Title: PRODH knockdown versus scrambled shRNA in naive human H9 embryonic stem cells: untargeted negative-mode LC-MS metabolites

Human H9 embryonic stem cells were converted from the primed to the naive-like state in RSeT feeder-free medium. They then carried either a stable lentiviral shRNA against PRODH or a scrambled pLKO.1 control. PRODH (proline dehydrogenase) is a mitochondrial inner-membrane enzyme that oxidizes proline to pyrroline-5-carboxylate and feeds electrons into the respiratory chain. It is strongly induced in naive compared with primed stem cells. Contrary to that electron-donating role, the study found that knocking PRODH down raised mitochondrial oxidative phosphorylation and reactive oxygen species in naive cells, so here PRODH acts to limit them. Cell extracts were profiled by reversed-phase LC-MS in negative ion mode, with compounds annotated mainly by accurate mass.

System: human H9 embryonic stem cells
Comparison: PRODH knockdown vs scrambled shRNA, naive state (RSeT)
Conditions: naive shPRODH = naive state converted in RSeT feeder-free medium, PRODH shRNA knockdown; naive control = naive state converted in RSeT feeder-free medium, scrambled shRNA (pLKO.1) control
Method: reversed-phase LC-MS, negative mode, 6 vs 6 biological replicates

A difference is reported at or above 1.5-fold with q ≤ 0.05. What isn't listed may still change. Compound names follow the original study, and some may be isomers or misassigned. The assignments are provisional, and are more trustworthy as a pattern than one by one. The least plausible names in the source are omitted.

Of 89 compounds compared, 5 were higher and 1 lower in “naive shPRODH” than in “naive control”.

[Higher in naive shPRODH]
Biotin — 1.9x, 6/6 agree
Pantothenic acid — 1.7x, 6/6 agree
1-Methylguanosine — 1.7x, 6/6 agree
N-Acetylaspartic acid — 1.6x, 6/6 agree
N-Acetylaspartylglutamic acid — 1.5x, 6/6 agree

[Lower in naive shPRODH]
UDP-glucuronic acid — 1.8x, 6/6 agree

N-acetylaspartate and N-acetylaspartylglutamate, a precursor and the dipeptide made from it, both rose modestly with the knockdown, while UDP-glucuronic acid fell. Biotin and pantothenic acid are also vitamins supplied in the culture medium, so their rise may partly reflect uptake or carryover rather than synthesis. The six replicates per group are cultures of the single H9 line, not cells from separate individuals. The knockdown relies on a single shRNA, so off-target effects cannot be excluded.